PE P-40:3

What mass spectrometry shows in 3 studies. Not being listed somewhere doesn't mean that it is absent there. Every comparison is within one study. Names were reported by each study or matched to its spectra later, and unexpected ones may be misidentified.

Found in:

heart left ventricle (Homo sapiens)  1 study
heart (Mus musculus)  1 study

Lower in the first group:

FACS sorting vs directly pelleted [thioglycollate-elicited peritoneal macrophages of 12-week-old C57BL/6 mice]: 4.2-fold (n=5)